# Small molecules in blood plasma of mock-inoculated SPF chickens (positive-ion LC-MS)

Specific-pathogen-free Leghorn chickens received an intramuscular leg injection of mycoplasma culture medium only, serving as uninfected controls in a Mycoplasma synoviae infection study. Plasma extracts were analysed by reverse-phase LC-MS/MS in positive-ion mode.

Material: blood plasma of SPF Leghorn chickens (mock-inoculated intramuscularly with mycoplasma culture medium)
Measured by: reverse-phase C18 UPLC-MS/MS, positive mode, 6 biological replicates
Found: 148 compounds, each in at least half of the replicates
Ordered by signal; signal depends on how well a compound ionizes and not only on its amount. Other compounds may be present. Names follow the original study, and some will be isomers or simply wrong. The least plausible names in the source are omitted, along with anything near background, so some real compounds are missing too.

Phenylalanine
Isoleucine
Tyrosine
Betaine
Tryptophan
Proline
Choline
LPC 18:2
Uric acid
Valine
Arginine
Methionine
Hypoxanthine
Pyroglutamic acid
Creatine
LPC 20:4
PC 18:1_18:1
Citric acid
LPC 16:1
Nicotinamide
Glutamine
gamma-Glu-Leu
MG 18:0
PC 16:0_18:1
PC 18:1_18:2
LPE 18:2
Pipecolic acid
beta-Alanine
Docosahexaenoic acid
LPE 18:0
Trimethylamine N-oxide
gamma-Glu-Tyr
LPE 18:1
Xanthine
Carnitine
Glutamic acid
Arachidonic acid
Lysine
Indolelactic acid
SM 34:1;O2
MG 18:1
Pantothenic acid
LPC 20:3
Indole-3-acetic acid
CAR 2:0
N-Acetylalanine
LPC O-16:0
Docosapentaenoic acid
LPE 20:4
N6-Acetyllysine
1-Methylhistidine
Asp-Leu
Glycerol
Sphingosine
Dimethylarginine
LPC 22:6
LPE P-16:0
Methionine sulfoxide
S1P d18:1
N6,N6,N6-Trimethyllysine
LPC 17:0
Pro-Leu
PC 16:0_18:3
LPC 20:5
Coriolic acid
PC 16:0_22:6
Citrulline
PC 16:0_16:0
Serine
LPC 20:2
Homoarginine
Glycerophosphocholine
LPC P-18:0
LPE 22:6
PC O-16:0/20:4
Cystine
PC 18:0_22:6
Serotonin
EPA
Deoxycarnitine
Corticosterone
Oleic acid
5'-Methylthioadenosine
12,13-DiHOME
Dihomo-gamma-linolenic acid
9-OxoODE
LPC P-16:0
LPC 22:5
LPC 22:4
Kynurenine
2-Aminoadipic acid
Aspartic acid
Cytidine
CAR 5:0
5-Hydroxytryptophan
PC O-18:0/0:0
7-Methylguanosine
Inosine
PE 18:1_18:1
PE 18:0_20:4
1-Methylinosine
5-Hydroxyindoleacetic acid
N-Acetyltryptophan
alpha-Tocopherol
3-Methoxytyrosine
FA 22:4
Sphinganine
N2,N2-Dimethylguanosine
PE 16:0_20:4
Spermidine
PE 18:1_18:2
PC P-18:0/20:4
LPE 22:5
Uridine
Taurine
N-Acetyltyrosine
Thr-Phe
SM 18:1;O2/18:0
Deoxyguanosine
LPE 20:3
PC O-16:0/18:2
PE 16:0_22:6
PC O-18:0/20:4
LPE 22:4
Deoxycytidine
3-Hydroxyanthranilic acid
CAR 16:0
PE 18:1_20:4
Retinol
Dihydrouridine
Carnosine
Xanthurenic acid
Heptadecanoic acid
CAR 6:0
Val-Ser
N-Acetylaspartic acid
Xanthosine
PC P-16:0/18:2
Riboflavin
SM 18:1;O2/14:0
PE P-16:0/20:4
MG 20:4
Glutaric acid
Spermine
PE 18:0_22:6
Ala-Trp
Hydroxylysine
Phenylacetylglycine

Amino acids lead the list, with phenylalanine, isoleucine, tyrosine and tryptophan near the top alongside betaine and choline. Lysophosphatidylcholines such as LPC 18:2 and LPC 20:4 are the most prominent lipids, together with several phosphatidylcholines and sphingomyelin.